Metabolites detected in stems of soybean cultivar Suinong14 at 85 days (negative-mode LC-MS)

Stems of soybean (Glycine max) cultivar Suinong14 were sampled 85 days after sowing and surveyed by untargeted reverse-phase LC-MS in negative mode. Suinong14 is the recurrent parent of a wild-soybean chromosome segment substitution population used to study seed protein and oil. In nodulated soybean, nitrogen fixed in the roots is exported to the shoot through the xylem mainly as the ureides allantoin and allantoic acid.

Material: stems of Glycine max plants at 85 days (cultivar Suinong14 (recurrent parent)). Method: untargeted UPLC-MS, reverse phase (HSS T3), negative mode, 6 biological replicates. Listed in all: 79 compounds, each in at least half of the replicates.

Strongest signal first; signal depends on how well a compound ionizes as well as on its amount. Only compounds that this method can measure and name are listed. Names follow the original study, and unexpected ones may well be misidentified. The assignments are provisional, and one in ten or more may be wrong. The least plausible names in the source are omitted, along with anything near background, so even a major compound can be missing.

rank,molecule
1,"9,10,13-TriHOME"
2,Citric acid
3,Malic acid
4,Uridine
5,Allantoic acid
6,Kaempferol 3-O-rutinoside
7,Isocitric acid
8,Allantoin
9,9-HODE
10,Gluconic acid
11,Malonic acid
12,Soyasaponin A3
13,Succinic acid
14,Azelaic acid
15,LPA 18:2
16,12-OPDA
17,Aspartic acid
18,Leu-Leu
19,Leu-Asp
20,Aconitic acid
21,6''-O-Acetyldaidzin
22,Asn-Ile
23,Glu-Leu
24,Deoxyguanosine
25,4-Hydroxycinnamic acid
26,Soyacerebroside I
27,Leu-Ala
28,Glyceric acid
29,3-Methyl-2-oxovaleric acid
30,Pantothenic acid
31,Leu-Val
32,N-Acetylglutamic acid
33,Nicotinic acid
34,Ala-Ile
35,Gly-Phe
36,Leu-Ile
37,Lys-Ile
38,Citramalic acid
39,GMP
40,UMP
41,Asn-Leu
42,Tryptophan
43,Leu-Tyr
44,N-Acetylglucosamine 6-phosphate
45,Gln-Ile
46,Isoliquiritigenin
47,Glutamic acid
48,6''-O-Acetylglycitin
49,N2-Acetylornithine
50,Asn-Phe
51,His-Leu
52,Gly-Ile
53,Ala-Leu
54,Ferulic acid
55,Gln-Leu
56,Asn-Tyr
57,Ile-Phe
58,Arg-Leu
59,Leu-Gln
60,Serine
61,Ile-Trp
62,Gly-Tyr
63,Asp-Phe
64,Gln-Pro
65,Gly-Trp
66,Lys-Phe
67,Glu-Ile
68,Asp-Leu
69,Glycerol 3-phosphate
70,Glu-Ala
71,Glu-Glu
72,Pyridoxine
73,Methionine sulfoxide
74,Ala-Ala
75,His-Pro
76,Gly-Lys
77,Ala-Asn
78,"2,7,4'-Trihydroxyisoflavanone"
79,Gln-Ala

Allantoic acid and allantoin rank high, which fits their role as the main transport form of fixed nitrogen in stem xylem. The list also includes 9,10,13-TriHOME, tricarboxylic acid cycle intermediates and kaempferol 3-O-rutinoside.